Title: PC 42:8

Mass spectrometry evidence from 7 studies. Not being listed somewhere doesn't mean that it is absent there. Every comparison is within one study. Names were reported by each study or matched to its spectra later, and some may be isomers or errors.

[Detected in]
- heart (Mus musculus) | 2 studies
- blood plasma (Gadus morhua) | 1 study
- blood (Homo sapiens) | 1 study
- blood plasma (Homo sapiens) | 1 study
- neuroblastoma PDX-derived organoid cells (Homo sapiens) | 1 study
- liver (Mus musculus) | 1 study
- ovary (Mytilus edulis) | 1 study
- testis (Mytilus edulis) | 1 study